# Fecal metabolites in ethanol-fed mice given 10-hydroxy-2-decenoic acid versus ethanol alone (negative-mode LC-MS)

Male C57BL/6J mice were fed a 5% ethanol Lieber-DeCarli liquid diet for 15 days to model alcoholic fatty liver disease. One group also received 10-hydroxy-2-decenoic acid (10-HDA) at 100 mg/kg/day; 10-HDA is the characteristic hydroxylated fatty acid of royal jelly. Feces were collected on day 15, before a final acute ethanol binge, and profiled by untargeted LC-MS.

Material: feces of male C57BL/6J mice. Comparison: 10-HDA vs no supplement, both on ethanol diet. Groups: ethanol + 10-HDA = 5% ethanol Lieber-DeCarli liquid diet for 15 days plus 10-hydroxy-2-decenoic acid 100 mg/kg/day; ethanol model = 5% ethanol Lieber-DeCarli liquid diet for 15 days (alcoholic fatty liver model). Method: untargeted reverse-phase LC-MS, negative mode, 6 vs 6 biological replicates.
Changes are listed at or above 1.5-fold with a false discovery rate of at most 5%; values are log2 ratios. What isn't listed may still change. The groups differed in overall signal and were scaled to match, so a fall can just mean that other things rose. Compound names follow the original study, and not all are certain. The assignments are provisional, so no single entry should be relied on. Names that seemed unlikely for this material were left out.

Of 65 compounds tested, 1 was higher and 1 lower in “ethanol + 10-HDA” than in “ethanol model”.

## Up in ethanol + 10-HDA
{"Compound": "Asn-Ile", "Log2 ratio": "+1.0", "Replicates agreeing": "6/6"}

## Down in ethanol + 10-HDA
{"Metabolite": "3-(3-Hydroxyphenyl)propanoic acid", "Log2 ratio": -2.6, "Replicates agreeing": "6/6"}

3-(3-Hydroxyphenyl)propanoic acid is a phenolic acid that gut microbes produce from dietary polyphenols. It is lower with 10-HDA, while the dipeptide Asn-Ile is higher.